== PC 15:0_20:4 ==

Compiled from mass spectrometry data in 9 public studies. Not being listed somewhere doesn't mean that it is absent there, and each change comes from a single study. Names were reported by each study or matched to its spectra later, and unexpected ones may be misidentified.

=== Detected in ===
- blood serum (Homo sapiens) | 3 studies
- liver (Mus musculus) | 3 studies
- blood serum (Capra hircus) | 1 study
- blood plasma (Homo sapiens) | 1 study
- colon (Mus musculus) | 1 study